## Liver acylcarnitines across doses of the PPAR-pan agonist GW625019 and after withdrawal in male rats

GW625019 is a pan agonist of the peroxisome proliferator-activated receptors alpha, gamma and delta. These nuclear receptors control hepatic fatty acid uptake and oxidation, and PPARalpha in particular induces the genes for mitochondrial and peroxisomal beta-oxidation and carnitine handling. Male Sprague-Dawley rats were dosed orally every day for 13 weeks at 30 to 1000 mg/kg/day. Satellite groups from the control, 300 and 1000 mg/kg/day arms were then kept off treatment for 4 weeks before their liver acylcarnitines were measured.

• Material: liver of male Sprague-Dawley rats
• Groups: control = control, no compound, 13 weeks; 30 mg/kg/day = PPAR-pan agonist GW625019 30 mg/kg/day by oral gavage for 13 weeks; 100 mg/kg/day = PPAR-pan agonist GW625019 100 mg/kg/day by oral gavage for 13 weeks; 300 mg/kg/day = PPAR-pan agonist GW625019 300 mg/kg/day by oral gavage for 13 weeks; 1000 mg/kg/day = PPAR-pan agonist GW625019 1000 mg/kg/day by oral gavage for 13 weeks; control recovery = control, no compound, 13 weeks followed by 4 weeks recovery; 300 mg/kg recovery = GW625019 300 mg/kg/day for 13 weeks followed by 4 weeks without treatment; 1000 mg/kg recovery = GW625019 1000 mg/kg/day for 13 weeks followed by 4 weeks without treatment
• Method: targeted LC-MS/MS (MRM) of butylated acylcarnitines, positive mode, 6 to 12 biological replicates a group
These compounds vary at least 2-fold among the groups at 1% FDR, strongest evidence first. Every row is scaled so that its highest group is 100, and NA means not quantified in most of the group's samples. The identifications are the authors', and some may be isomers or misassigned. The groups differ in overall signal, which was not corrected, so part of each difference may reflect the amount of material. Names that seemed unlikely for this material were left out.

molecule	control	30 mg/kg/day	100 mg/kg/day	300 mg/kg/day	1000 mg/kg/day	control recovery	300 mg/kg recovery	1000 mg/kg recovery
CAR 5:1	10	45	69	100	94	11	10	9
CAR 18:1	14	29	43	45	100	25	17	19
CAR 16:1	12	25	33	42	100	24	14	17
CAR 5:0	12	55	70	100	68	29	18	15
CAR 4:0	13	66	100	94	74	43	32	25
CAR 14:1	22	44	54	64	100	44	27	24
CAR 18:2	15	20	48	47	100	30	18	12
CAR 2:0	22	74	89	100	64	66	56	46
CAR 6:0	29	87	93	100	73	59	42	27
CAR 3:0	26	94	98	77	100	80	60	34
Carnitine	28	50	77	70	100	35	21	24
CAR 15:0	56	75	65	48	31	100	54	56
CAR 18:2;O	53	100	81	68	39	70	44	40
CAR 12:0	33	100	65	62	55	75	26	68
CAR 17:0	65	90	80	73	43	100	56	59
CAR 14:0;OH	40	100	64	92	83	79	41	79

Short-chain species (C5:1, C5:0, C4:0) and long-chain unsaturated species (C14:1, C16:1, C18:1, C18:2) rise with dose and fall back close to control levels in the animals allowed to recover, as does free carnitine. Acetyl-, propionyl- and butyrylcarnitine are much higher in the recovery control group than in the main control group, so the recovery groups are best compared with their own control.